Title: Metabolites of axenic amastigotes versus promastigotes of Leishmania lainsoni in exponential growth (HILIC LC-MS, positive mode)

Leishmania alternates between the flagellated promastigote, which lives in the sandfly gut, and the amastigote, which lives inside mammalian macrophages. In this experiment amastigotes were produced without host cells by moving promastigotes to an acidic medium (pH 5.5, enriched with glucose and tryptic soy broth) at 34 °C, which mimics the conditions in the host. Both stages were sampled while proliferating, and equal cell numbers were extracted.

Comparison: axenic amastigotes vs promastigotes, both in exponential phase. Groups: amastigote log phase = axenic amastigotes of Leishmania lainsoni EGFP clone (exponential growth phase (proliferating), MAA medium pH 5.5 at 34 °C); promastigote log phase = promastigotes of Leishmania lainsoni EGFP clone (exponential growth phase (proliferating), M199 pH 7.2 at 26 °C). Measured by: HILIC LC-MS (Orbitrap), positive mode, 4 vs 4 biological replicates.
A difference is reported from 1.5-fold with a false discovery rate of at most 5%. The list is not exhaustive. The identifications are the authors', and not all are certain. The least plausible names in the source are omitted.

Of 29 compounds tested, 5 were higher and 3 lower in “amastigote log phase” than in “promastigote log phase”.

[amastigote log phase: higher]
Molecule	Fold	Replicates agreeing
N-Acetylornithine	22×	4/4
Serine	6×	4/4
Glutamine	3.2×	4/4
Threonine	2.4×	4/4
Betaine	2.3×	4/4

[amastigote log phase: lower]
Molecule	Fold	Replicates agreeing
Adenosine	5.3×	4/4
Inosine	3×	4/4
Phenylalanine	2.2×	4/4

Amastigotes hold much more N-acetylornithine, an intermediate of ornithine and arginine metabolism, and more serine, glutamine and threonine, while adenosine, inosine and phenylalanine are lower. The two stages grew in different media at different temperature and pH, so some differences may reflect nutrient supply as well as stage-specific metabolism.